Plasma metabolites in rats on a high-fat, high-fructose diet with or without high-dose Pangxiejiao tea extract (positive-mode LC-MS)

Male Sprague-Dawley rats were fed a high-fat diet with a fructose-glucose syrup solution for 10 weeks to model diet-induced metabolic disorder. One group also received a hot-water extract of Pangxiejiao (Viscum articulatum, a mistletoe that grows on tea trees) by oral gavage at 1 g/kg per day. Blood plasma was collected from the abdominal aorta after an overnight fast and profiled by untargeted reverse-phase LC-MS in positive ion mode. The comparison is between extract-treated and untreated rats on the same diet.

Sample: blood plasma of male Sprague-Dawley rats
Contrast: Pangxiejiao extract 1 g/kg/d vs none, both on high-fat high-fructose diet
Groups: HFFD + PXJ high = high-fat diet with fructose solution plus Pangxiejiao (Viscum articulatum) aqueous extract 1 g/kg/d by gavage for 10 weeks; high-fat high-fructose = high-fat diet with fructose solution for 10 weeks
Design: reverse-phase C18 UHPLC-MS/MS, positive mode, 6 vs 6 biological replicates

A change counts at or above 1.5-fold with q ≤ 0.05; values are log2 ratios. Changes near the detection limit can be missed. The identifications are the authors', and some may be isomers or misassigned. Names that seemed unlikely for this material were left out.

Of 120 compounds compared, 3 were higher and 2 lower in “HFFD + PXJ high” than in “high-fat high-fructose”.

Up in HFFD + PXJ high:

| name | log2 fold change |
| --- | --- |
| 4-Guanidinobutanoic acid | +3.3 |
| 12-Ketochenodeoxycholic acid | +2.0 |
| Glutamic acid | +0.8 |

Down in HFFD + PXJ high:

| name | log2 fold change |
| --- | --- |
| LPE 22:5 | -1.0 |
| LPE 20:4 | -0.6 |

Two lysophosphatidylethanolamines carrying polyunsaturated chains (22:5 and 20:4) are lower with the extract, while 4-guanidinobutanoic acid, a keto bile acid and glutamic acid are higher. Rats on the ordinary basal diet resemble the extract-treated group for these compounds more than they resemble the untreated high-fat, high-fructose group. Identifications come from untargeted spectral matching. Because the extract is given orally and can alter the gut flora, some of the compounds that rise may come from the plant itself or from microbial metabolism and not from the host.